== Free glucosylceramides in newborn mouse epidermis: Fatp4 mutant versus heterozygous control ==

FATP4 (SLC27A4) is an acyl-CoA synthetase that activates very long and ultralong-chain fatty acids so they can be built into barrier lipids. Mice homozygous for the wrinkle-free (wrfr) Fatp4 loss-of-function allele die soon after birth from a defective skin barrier. Epidermis was peeled from newborn pups, and the glucosylceramide fraction of the unbound, solvent-extractable lipids was measured by direct-infusion mass spectrometry against heterozygous controls. Glucosylceramides are precursors that are processed into the ceramides of the stratum corneum.

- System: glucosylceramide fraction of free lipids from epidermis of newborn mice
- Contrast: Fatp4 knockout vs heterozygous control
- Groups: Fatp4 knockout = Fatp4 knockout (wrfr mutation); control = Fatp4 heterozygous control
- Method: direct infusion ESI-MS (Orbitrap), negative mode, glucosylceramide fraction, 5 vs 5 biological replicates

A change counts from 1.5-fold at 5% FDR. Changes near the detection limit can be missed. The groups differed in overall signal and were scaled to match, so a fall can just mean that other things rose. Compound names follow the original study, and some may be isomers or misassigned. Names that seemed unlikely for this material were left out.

Of 46 compounds tested, 7 were higher and 12 lower in “Fatp4 knockout” than in “control”.

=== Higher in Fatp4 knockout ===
{"Name": "GlcCer 18:1;O2/26:1;(2OH)", "Fold": "2.7×", "Replicates agreeing": "5/5"}
{"Name": "GlcCer 18:1;O2/22:0;(2OH)", "Fold": "2.6×", "Replicates agreeing": "5/5"}
{"Name": "GlcCer 18:1;O2/24:0;(2OH) or GlcCer 16:1;O2/26:0;(3OH)", "Fold": "2.4×", "Replicates agreeing": "5/5"}
{"Name": "GlcCer 18:1;O2/24:1;(2OH)", "Fold": "2.2×", "Replicates agreeing": "5/5"}
{"Name": "GlcCer 18:1;O2/26:1", "Fold": "2.1×", "Replicates agreeing": "5/5"}
{"Name": "GlcCer 18:1;O2/23:0;(2OH)", "Fold": "1.8×", "Replicates agreeing": "5/5"}
{"Name": "GlcCer 18:0;O3/24:0", "Fold": "1.6×", "Replicates agreeing": "5/5"}

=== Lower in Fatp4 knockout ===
{"Name": "GlcCer 18:0;O2/26:0", "Fold": "15×", "Replicates agreeing": "5/5"}
{"Name": "GlcCer 17:0;O2/26:0 or GlcCer 18:0;O2/25:0", "Fold": "6.3×", "Replicates agreeing": "5/5"}
{"Name": "GlcCer 18:0;O2/24:0", "Fold": "4.5×", "Replicates agreeing": "5/5"}
{"Name": "GlcCer 18:0;O3/26:0", "Fold": "3.9×", "Replicates agreeing": "5/5"}
{"Name": "GlcCer 18:1;O2/32:0;O(FA 18:2)", "Fold": "3.9×", "Replicates agreeing": "5/5"}
{"Name": "GlcCer 17:1;O2/34:1;O(FA 18:2) or GlcCer 18:1;O2/33:1;O(FA 18:2)", "Fold": "2.7×", "Replicates agreeing": "5/5"}
{"Name": "GlcCer 17:1;O2/26:0 or GlcCer 18:1;O2/25:0", "Fold": "2.7×", "Replicates agreeing": "5/5"}
{"Name": "GlcCer 17:1;O2/16:0;(2OH)", "Fold": "2.3×", "Replicates agreeing": "5/5"}
{"Name": "GlcCer 17:1;O2/32:0;O(FA 18:2) or GlcCer 18:1;O2/31:0;O(FA 18:2)", "Fold": "2.3×", "Replicates agreeing": "5/5"}
{"Name": "GlcCer 18:0;O3/25:0", "Fold": "2.1×", "Replicates agreeing": "5/5"}
{"Name": "GlcCer 18:1;O2/27:0 or GlcCer 17:1;O2/28:0", "Fold": "2×", "Replicates agreeing": "5/5"}
{"Name": "GlcCer 18:1;O2/34:1;O(FA 18:2)", "Fold": "1.6×", "Replicates agreeing": "5/5"}

Several glucosylceramides with sphingosine bases and 22- to 26-carbon 2-hydroxy (alpha-hydroxy) acyl chains are higher in the mutant epidermis. Lower species include saturated dihydrosphingosine- and phytosphingosine-based glucosylceramides with 24–26-carbon acyl chains and several acylated omega-hydroxy (EOS-type) glucosylceramides carrying linoleate. Within the phytosphingosine series the 24:0 species rises while the 25:0 and 26:0 species fall, pointing to a chain-length threshold rather than a loss of the whole class. The values are relative, scaled to an internal standard and dry epidermal weight.